# Undecanedioic acid

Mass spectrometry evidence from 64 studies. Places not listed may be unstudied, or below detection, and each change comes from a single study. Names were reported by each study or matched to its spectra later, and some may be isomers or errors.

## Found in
- blood serum (Homo sapiens); 13 studies
- blood plasma (Homo sapiens); 8 studies
- feces (Homo sapiens); 7 studies
- blood serum (Mus musculus); 7 studies
- feces (Mus musculus); 5 studies
- liver (Mus musculus); 4 studies
- cecal contents (Mus musculus); 3 studies
- blood serum (Rattus norvegicus); 3 studies
- leaf (Arabidopsis thaliana); 1 study
- leaf (Arabidopsis thaliana with Pseudomonas syringae); 1 study
- blood serum (Felis catus); 1 study
- feces (Felis catus); 1 study
- saliva (Homo sapiens); 1 study
- colostrum (Homo sapiens); 1 study
- thrombus (Homo sapiens); 1 study
- patient-derived xenograft tumor (Homo sapiens with Mus musculus); 1 study
- uterine fluid (Homo sapiens); 1 study
- glioblastoma xenograft (Homo sapiens with Mus musculus); 1 study
- colon contents (Mus musculus); 1 study
- lung (Mus musculus); 1 study
- blood plasma (Mus musculus); 1 study
- skeletal muscle (Mus musculus); 1 study
- visceral white adipose tissue (Mus musculus); 1 study
- fetal serum (Mus musculus); 1 study
- striatum (Mus musculus); 1 study
- grain (Oryza sativa); 1 study
- blood serum (Ovis aries); 1 study
- cecal content (Rattus norvegicus); 1 study
- feces (Rattus norvegicus); 1 study
- blood serum (Sus scrofa); 1 study
- heart (Sus scrofa); 1 study

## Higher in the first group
- Charles River (hyperparasitemia-susceptible) vs Jackson (resistant) vendor mice, in cecal content of 7-week-old female C57BL/6 mice: 1.9-fold (n=6)
- Envigo (hyperparasitemia-susceptible) vs Jackson (resistant) vendor mice, in cecal content of 7-week-old female C57BL/6 mice: 2.3-fold (n=6)
- black rice varieties vs red rice varieties, in mature unmilled grains of Asian rice (Oryza sativa) varieties: 1.6-fold (n=24)

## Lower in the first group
- alimentary small cell lymphoma vs healthy, in feces of pet cats: 2.4-fold (n=11)
- subarachnoid hemorrhage vs sham (24 h), in colon feces of adult male C57BL/6J mice: 5.2-fold (n=7)
- antibiotic treatment vs untreated, in feces of female C57BL/6J mice: 11-fold (n=8)
- cigarette smoke vs filtered air, 3 months, in lung of female ApoE-/- mice: 1.5-fold (n=9)